Title: Neutral lipid and sphingolipid changes in mouse EO771 breast cancer cells treated with palmitoleic acid [1-143 of 286]

Palmitoleic acid (16:1n-7) is a monounsaturated fatty acid made from palmitate by stearoyl-CoA desaturase, and adipocytes release it during lipolysis. The study proposes that adipocytes next to a breast tumour supply it to cancer cells and so promote their growth. Mouse EO771 breast cancer cells were given 5 µM palmitoleic acid or the DMSO vehicle for 2 days, and their glycerolipids, cholesteryl esters and sphingolipids were measured by targeted positive-mode LC-MS.

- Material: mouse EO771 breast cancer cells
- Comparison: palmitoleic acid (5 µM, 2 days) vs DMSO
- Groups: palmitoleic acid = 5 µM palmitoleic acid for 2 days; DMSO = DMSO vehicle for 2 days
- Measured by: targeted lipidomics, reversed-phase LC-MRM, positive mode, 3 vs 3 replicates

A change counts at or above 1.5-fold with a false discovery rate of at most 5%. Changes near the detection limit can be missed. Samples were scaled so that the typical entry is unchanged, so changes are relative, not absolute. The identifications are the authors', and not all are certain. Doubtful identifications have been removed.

Of 460 compounds tested, 196 were higher and 90 lower in “palmitoleic acid” than in “DMSO”.

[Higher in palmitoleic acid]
compound,factor,replicates agreeing
TG 20:4_32:2,220x,3/3
TG 16:1_34:3,190x,3/3
TG 18:2_32:2,160x,3/3
TG 20:1_32:2,120x,3/3
TG 16:1_32:2,120x,3/3
TG 20:2_32:2,120x,3/3
TG 20:3_32:2,110x,3/3
TG 22:6_32:2,100x,3/3
TG 16:1_34:2,86x,3/3
TG 18:1_32:2,78x,3/3
TG 16:1_38:6,76x,3/3
TG 20:5_32:2,75x,3/3
TG 22:5_32:2,64x,3/3
TG 16:1_36:5,56x,3/3
TG 16:1_36:4,56x,3/3
TG 16:1_36:3,53x,3/3
TG 16:1_32:3,51x,3/3
TG 16:1_30:2,50x,3/3
TG 14:0_32:2,49x,3/3
TG 16:1_40:6,45x,3/3
TG 16:1_30:1,42x,3/3
TG 20:4_34:2,36x,3/3
Hex2Cer 18:1;O2/22:1,34x,3/3
TG 22:5_34:2,33x,3/3
TG 18:1_34:3,32x,3/3
TG 18:1_30:2,31x,3/3
TG 20:1_34:3,31x,3/3
TG 16:1_38:4,29x,3/3
TG 16:1_40:7,29x,3/3
TG 18:2_34:2,28x,3/3
TG 18:2_30:2,28x,3/3
TG 22:6_34:2,27x,3/3
TG 16:1_38:3,26x,3/3
TG 20:2_34:2,26x,3/3
TG 20:3_34:2,26x,3/3
TG 16:1_36:2,25x,3/3
TG 16:1_38:2,24x,3/3
TG 20:1_34:2,24x,3/3
TG 18:0_32:2,23x,3/3
TG 18:2_30:1,22x,3/3
TG 18:1_38:7,21x,3/3
DG 16:1_16:1,20x,3/3
TG 14:0_34:3,19x,3/3
TG 18:1_34:2,18x,3/3
TG 20:5_34:2,18x,3/3
TG 16:1_38:5,17x,3/3
TG 16:1_32:1,16x,3/3
TG 20:4_34:3,16x,3/3
TG 16:1_35:2,16x,3/3
TG 18:1_32:3,15x,3/3
TG 20:2_34:3,15x,3/3
TG 18:2_34:3,15x,3/3
TG 18:3_34:2,15x,3/3
TG 16:0_32:2,14x,3/3
TG 20:4_30:1,13x,3/3
TG 17:0_32:2,13x,3/3
TG 16:1_33:2,13x,3/3
TG 18:2_33:2,13x,3/3
TG 18:1_30:1,12x,3/3
TG 14:0_34:2,11x,3/3
HexCer 18:1;O2/22:1,11x,3/3
TG 18:1_38:6,11x,3/3
TG 20:3_34:3,9.9x,3/3
TG 18:1_34:4,9.5x,3/3
Cer 18:0;O2/20:1,9.2x,3/3
TG 18:1_36:5,9.1x,3/3
TG 20:3_30:1,8.6x,3/3
TG 18:1_36:6,8.4x,3/3
TG 16:1_34:1,8.1x,3/3
TG 18:2_32:1,8x,3/3
TG 18:0_38:7,7.3x,3/3
TG 20:1_36:3,7.1x,3/3

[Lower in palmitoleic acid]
metabolite,factor,replicates agreeing
TG 20:0_32:0,20x,3/3
TG 16:0_38:0,19x,3/3
TG 18:1_38:0,11x,3/3
Cer 18:0;O2/24:0,9.3x,3/3
TG 18:0_30:0,8.5x,3/3
TG 14:0_34:0,8.1x,3/3
TG 18:0_36:1,7.8x,3/3
TG 18:1_36:0,7.3x,3/3
TG 17:0_34:0,7.3x,3/3
TG 14:0_36:0,7.2x,3/3
TG 18:0_33:0,6.3x,3/3
TG 16:0_37:0,6x,3/3
TG 20:0_34:1,6x,3/3
TG 16:0_35:0,5.4x,3/3
TG 18:0_32:0,5.4x,3/3
TG 16:0_38:1,5.2x,3/3
Cer 18:0;O2/22:0,5.1x,3/3
TG 16:0_40:1,4.9x,3/3
DG 16:0_20:5,4.8x,3/3
HexCer 18:1;O2/26:0,4.8x,3/3
Cer 18:0;O2/26:0,4.6x,3/3
DG 16:0_20:4,4.5x,3/3
DG 16:0_20:3,4.3x,2/2
TG 20:1_34:0,4.3x,3/3
DG 18:0_18:1,4.2x,3/3
TG 18:0_28:0,4.2x,3/3
TG 16:0_32:0,4.1x,3/3
TG 18:0_34:0,4x,3/3
DG 16:0_18:0,4x,3/3
TG 16:0_34:0,4x,3/3
TG 16:0_36:0,4x,3/3
Cer 18:1;O2/24:0,3.9x,3/3
TG 14:0_32:0,3.8x,3/3
SM 18:1;O2/26:0,3.8x,3/3
TG 17:0_32:0,3.7x,3/3
TG 18:2_36:0,3.7x,3/3
TG 16:0_36:1,3.7x,3/3
DG 16:0_16:0,3.6x,3/3
TG 18:0_35:1,3.5x,3/3
HexCer 18:1;O2/24:0,3.4x,3/3
TG 18:1_34:0,3.4x,3/3
TG 16:0_30:0,3.4x,3/3
CE 24:0,3.3x,3/3
TG 16:0_37:1,3.2x,3/3
TG 18:0_34:1,3.1x,3/3
Cer 18:0;O2/16:0,2.9x,3/3
DG 16:0_22:5,2.9x,3/3
TG 17:0_36:1,2.9x,3/3
TG 18:0_31:0,2.8x,3/3
TG 16:0_33:0,2.8x,3/3
Cer 18:0;O2/20:0,2.7x,3/3
Cer 18:1;O2/22:0,2.6x,3/3
DG 16:0_22:6,2.5x,3/3
TG 18:0_36:0,2.4x,3/3
DG 18:1_20:5,2.4x,3/3
TG 20:2_34:0,2.3x,3/3
TG 18:1_35:0,2.3x,3/3
DG 14:0_14:0,2.2x,3/3
DG 16:0_18:3,2.1x,3/3
DG 18:1_20:3,2.1x,3/3
DG 16:0_18:2,2.1x,3/3
TG 20:1_32:0,2.1x,3/3
TG 16:0_35:1,2x,3/3
DG 18:1_20:4,2x,3/3
DG 18:0_22:6,2x,3/3
TG 20:0_32:1,2x,3/3
TG 20:0_36:2,1.9x,3/3
CE 22:0,1.9x,3/3
CE 18:0,1.9x,3/3
Cer 18:0;O2/18:0,1.9x,3/3
Cer 18:0;O2/24:1,1.9x,3/3

The rises centre on triacylglycerols that carry a 16:1 chain or a 32:2 remainder that could be two 16:1 chains, such as TG 16:1_34:3 and TG 18:2_32:2, and on DG 16:1_16:1. Fully saturated triacylglycerols such as TG 20:0_32:0 and TG 16:0_38:0 fall sharply. The largest folds probably come from species that are barely detected in untreated cells, so their size is uncertain, and one triacylglycerol can appear under several names because each is named by one chain plus the sum of the other two.